Title: Metabolites detected in goat rumen fluid by negative-mode LC-MS

Rumen fluid, the fermenting contents of the first stomach compartment of ruminants, was collected from male and female Zhongwei goats, a Chinese local breed. Metabolites were extracted with cold methanol and profiled by untargeted reversed-phase LC-MS in negative ion mode. Rumen fluid is a mixture of feed, microbial cells and their products, and compounds shed or secreted by the host.

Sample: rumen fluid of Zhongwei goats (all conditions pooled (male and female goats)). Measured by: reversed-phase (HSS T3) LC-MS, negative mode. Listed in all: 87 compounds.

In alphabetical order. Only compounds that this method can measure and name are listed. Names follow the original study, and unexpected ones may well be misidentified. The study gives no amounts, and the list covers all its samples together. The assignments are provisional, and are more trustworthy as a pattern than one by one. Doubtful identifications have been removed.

2-Hydroxyglutaric acid
2-Hydroxyisobutyric acid
2-Hydroxyisocaproic acid
2-Oxoglutaric acid
3-(3-Hydroxyphenyl)propanoic acid
3-Hydroxybutyric acid
3-Hydroxycinnamic acid
3-Hydroxydecanoic acid
3-Hydroxyhexadecanoic acid
3-Hydroxymyristic acid
3-Isopropylmalic acid
4-Hydroxyphenylpyruvic acid
4-Pyridoxic acid
Acetylglycine
Adipic acid
Ala-Ile
Apigenin
Asn-Val
Azelaic acid
Benzoic acid
Biotin
Caffeic acid
Caffeoylquinic acid
Chlorogenic acid
Citramalic acid
Deoxyinosine
Deoxyuridine
Dihydrocaffeic acid
Dodecanedioic acid
Enterolactone
FMN
Gln-Leu
Gln-Phe
Glu-Leu
Gluconic acid
Glucose
Glucuronic acid
Glutaric acid
Glyceric acid
GMP
Guanosine
Hexadecanedioic acid
Indolelactic acid
Isobutyrylglycine
Lactic acid
Leu-Ala
Leu-Pro
Leu-Val
LPC 16:0
LPC 18:2
LPC 18:3
LPE 14:0
LPE 15:0
LPE 16:0
LPE 16:1
LPE 17:0
LPE 18:0
LPE 18:1
LPE 18:2
LPE 18:3
Malic acid
Malonic acid
N-Acetylalanine
N-Acetylglutamic acid
N-Acetylphenylalanine
Nicotinic acid
Orotic acid
Oxalic acid
Pantothenic acid
Phe-Gly
Phe-Leu
Phenylalanine
Phosphate
Pseudouridine
Quinic acid
Ribose
Succinic acid
Thymine
Tryptophan
UMP
Uric acid
Uridine
Val-Gly
Val-Ile
Val-Phe
Xanthosine
Xylose

The list mixes plant-derived phenolics from the diet, such as chlorogenic, caffeic and quinic acids and apigenin, with microbial fermentation products like lactic, succinic and 2-hydroxyisocaproic acids and the lignan-derived enterolactone. Lysophosphatidylethanolamines include odd-chain species (15:0, 17:0), which fit bacterial membrane lipids common in the rumen. Dipeptide assignments cannot distinguish leucine from isoleucine or fix residue order with certainty.